**Metabolites in hepatic vein serum of fasting adults with non-alcoholic fatty liver disease**

Hepatic venous catheterization was used to sample blood leaving the liver in adults with biopsy-confirmed non-alcoholic fatty liver disease after an overnight fast, during a saline infusion. Hepatic vein blood carries what the liver and the gut it drains release. Serum polar metabolites were derivatized with methoxime and trimethylsilyl groups and profiled by two-dimensional gas chromatography with time-of-flight mass spectrometry.

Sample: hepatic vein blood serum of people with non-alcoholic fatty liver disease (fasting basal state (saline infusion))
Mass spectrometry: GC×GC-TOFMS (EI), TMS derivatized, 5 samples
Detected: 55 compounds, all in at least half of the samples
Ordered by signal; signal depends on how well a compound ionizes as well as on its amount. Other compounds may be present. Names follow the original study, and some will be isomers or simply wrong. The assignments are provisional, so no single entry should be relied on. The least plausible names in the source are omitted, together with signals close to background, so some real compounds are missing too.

{"rank": 1, "compound": "Urea", "seen in": "5/5"}
{"rank": 2, "compound": "Cholesterol", "seen in": "5/5"}
{"rank": 3, "compound": "Citric acid (tentative)", "seen in": "5/5"}
{"rank": 4, "compound": "Glucose", "seen in": "5/5"}
{"rank": 5, "compound": "Palmitic acid (tentative)", "seen in": "5/5"}
{"rank": 6, "compound": "Glycerol", "seen in": "5/5"}
{"rank": 7, "compound": "Pyroglutamic acid", "seen in": "5/5"}
{"rank": 8, "compound": "2-Hydroxybutyric acid (tentative)", "seen in": "5/5"}
{"rank": 9, "compound": "Stearic acid", "seen in": "5/5"}
{"rank": 10, "compound": "Glutamine", "seen in": "5/5"}
{"rank": 11, "compound": "Acetoacetic acid (tentative)", "seen in": "5/5"}
{"rank": 12, "compound": "myo-Inositol (tentative)", "seen in": "5/5"}
{"rank": 13, "compound": "Glutamic acid", "seen in": "5/5"}
{"rank": 14, "compound": "Ketoleucine (tentative)", "seen in": "5/5"}
{"rank": 15, "compound": "3-Hydroxybutyric acid", "seen in": "5/5"}
{"rank": 16, "compound": "Proline", "seen in": "5/5"}
{"rank": 17, "compound": "Threonine", "seen in": "5/5"}
{"rank": 18, "compound": "Arachidonic acid", "seen in": "5/5"}
{"rank": 19, "compound": "Tyrosine", "seen in": "5/5"}
{"rank": 20, "compound": "Phenylalanine", "seen in": "5/5"}
{"rank": 21, "compound": "Linoleic acid (tentative)", "seen in": "4/5"}
{"rank": 22, "compound": "Serine", "seen in": "5/5"}
{"rank": 23, "compound": "Valine", "seen in": "5/5"}
{"rank": 24, "compound": "Leucine", "seen in": "5/5"}
{"rank": 25, "compound": "Ornithine", "seen in": "5/5"}
{"rank": 26, "compound": "Methionine", "seen in": "5/5"}
{"rank": 27, "compound": "Lysine", "seen in": "4/5"}
{"rank": 28, "compound": "Tryptophan", "seen in": "5/5"}
{"rank": 29, "compound": "Aspartic acid", "seen in": "5/5"}
{"rank": 30, "compound": "Pyruvic acid (tentative)", "seen in": "5/5"}
{"rank": 31, "compound": "MG 18:1", "seen in": "5/5"}
{"rank": 32, "compound": "Alanine", "seen in": "5/5"}
{"rank": 33, "compound": "Isoleucine", "seen in": "5/5"}
{"rank": 34, "compound": "Lactic acid", "seen in": "5/5"}
{"rank": 35, "compound": "2-Oxoglutaric acid (tentative)", "seen in": "5/5"}
{"rank": 36, "compound": "Glycine", "seen in": "5/5"}
{"rank": 37, "compound": "MG 16:0", "seen in": "5/5"}
{"rank": 38, "compound": "Creatinine (tentative)", "seen in": "5/5"}
{"rank": 39, "compound": "Oleic acid", "seen in": "5/5"}
{"rank": 40, "compound": "2,3,4-Trihydroxybutanoic acid", "seen in": "5/5"}
{"rank": 41, "compound": "Succinic acid (tentative)", "seen in": "5/5"}
{"rank": 42, "compound": "Glycolic acid", "seen in": "5/5"}
{"rank": 43, "compound": "Glyceric acid", "seen in": "5/5"}
{"rank": 44, "compound": "Lauric acid (tentative)", "seen in": "5/5"}
{"rank": 45, "compound": "Citrulline", "seen in": "5/5"}
{"rank": 46, "compound": "alpha-Tocopherol", "seen in": "5/5"}
{"rank": 47, "compound": "3,4-Dihydroxybutyric acid (tentative)", "seen in": "4/5"}
{"rank": 48, "compound": "Fumaric acid or Maleic acid (tentative)", "seen in": "4/5"}
{"rank": 49, "compound": "Hydroxyproline", "seen in": "5/5"}
{"rank": 50, "compound": "Caprylic acid (tentative)", "seen in": "5/5"}
{"rank": 51, "compound": "Capric acid (tentative)", "seen in": "5/5"}
{"rank": 52, "compound": "Indole-3-acetic acid", "seen in": "5/5"}
{"rank": 53, "compound": "Indole-3-propionic acid", "seen in": "4/5"}
{"rank": 54, "compound": "MG 18:0", "seen in": "4/5"}
{"rank": 55, "compound": "Pantothenic acid (tentative)", "seen in": "4/5"}

Urea, cholesterol, citric acid and glucose dominate the signal. The ketone bodies acetoacetic and 3-hydroxybutyric acid rank among the stronger signals. Ranks reflect the detector response of each derivative rather than concentration, and several identifications are tentative.